## Intracellular metabolites of Prochlorococcus marinus MIT9313 (LLIV) under nutrient-replete growth at 10 µmol photons/m²/s

Cells of the low-light-adapted Prochlorococcus strain MIT9313, from the deeply branching LLIV ecotype, were grown axenically in seawater-based medium with replete nutrients at low light. They were collected on filters in exponential growth and extracted with cold organic solvent. A targeted panel of authentic-standard metabolites was measured by triple quadrupole LC-MS in negative ion mode.

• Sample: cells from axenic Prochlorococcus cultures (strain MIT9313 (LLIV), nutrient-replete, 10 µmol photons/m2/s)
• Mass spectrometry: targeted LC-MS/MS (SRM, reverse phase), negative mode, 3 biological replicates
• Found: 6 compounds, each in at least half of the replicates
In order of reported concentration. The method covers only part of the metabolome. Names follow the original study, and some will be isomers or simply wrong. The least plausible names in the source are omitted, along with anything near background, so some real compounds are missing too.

Glutamic acid; 2-Oxoglutaric acid; Glucose 6-phosphate: detected in 2 of 3; IMP: detected in 2 of 3; Pantothenic acid; Ketoleucine.

Glutamic acid and 2-oxoglutaric acid lead the list at similar levels. 2-Oxoglutarate is the carbon skeleton that takes up ammonium during nitrogen assimilation, through either the GS-GOGAT route or glutamate dehydrogenase. Ketoleucine, a leucine precursor, is also detected.